## Primary metabolites of Escherichia coli BW25113 growing exponentially on glucose minimal medium

Escherichia coli K-12 strain BW25113, the parent of the Keio single-gene knockout collection, was grown in shake flasks in M9 minimal medium with glucose at 37 °C. Cells were sampled in exponential phase by fast filtration and extracted in cold acetonitrile–methanol–water. A targeted panel of primary metabolites was quantified by LC-MS/MS against a uniformly 13C-labelled E. coli extract used as an internal standard. This panel covers compounds separated on an amide HILIC column under acidic conditions.

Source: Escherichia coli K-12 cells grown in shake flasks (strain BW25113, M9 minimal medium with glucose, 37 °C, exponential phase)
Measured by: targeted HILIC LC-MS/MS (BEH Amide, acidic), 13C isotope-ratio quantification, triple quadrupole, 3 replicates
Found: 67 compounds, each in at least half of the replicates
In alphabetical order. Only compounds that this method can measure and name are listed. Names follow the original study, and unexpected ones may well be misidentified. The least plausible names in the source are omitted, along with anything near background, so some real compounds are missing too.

2-Isopropylmalic acid
3-Carboxy-4-methyl-2-oxopentanoic acid
4-Hydroxybenzoic acid
4-Hydroxyphenylpyruvic acid
5-Amino-6-(5'-phosphoribosylamino)uracil
5-Carboxyamino-1-(5-phospho-D-ribosyl)imidazole
5-Methyltetrahydrofolic acid
6-Phosphogluconic acid
7,8-Dihydroneopterin
Acetyl-CoA
Acetylphosphate
Adenylosuccinic acid
ADP
AICAR
AMP
Argininosuccinic acid
ATP
cAMP
Citric acid
Citrulline
CMP
Coenzyme A
CTP
Cytidine
Deoxyadenosine
Dihydrofolic acid
Dihydroxyacetone phosphate
Fructose 1,6-bisphosphate
GABA
GDP
Glucose
Glutathione disulfide
Glycerol 3-phosphate
GMP
GTP
Guanosine
Heme
Hexose phosphate
IDP
IMP
Isopropylmaleic acid
N-(2,3-Dihydroxybenzoyl)serine
N-Acetylmuramic acid
N-Acetylornithine
N2-Succinylarginine
NAD+
NADH
NADP+
NADPH
Nicotinic acid mononucleotide
O-Acetylserine
O-Succinylhomoserine
Phosphoenolpyruvic acid
Phosphoserine
Propionyl-CoA
Pyridoxamine 5'-phosphate
S-Adenosylhomocysteine
S-Adenosylmethionine
Shikimate 3-phosphate
Succinyl-CoA
Tyrosine
UDP
UMP
Uracil
UTP
Valine
Xanthine

The panel spans nucleotides, redox, acyl-carrier and methyl-donor cofactors (NAD(P)(H), coenzyme A and its thioesters, S-adenosylmethionine), glycolytic intermediates, and intermediates of purine, branched-chain amino acid and arginine biosynthesis.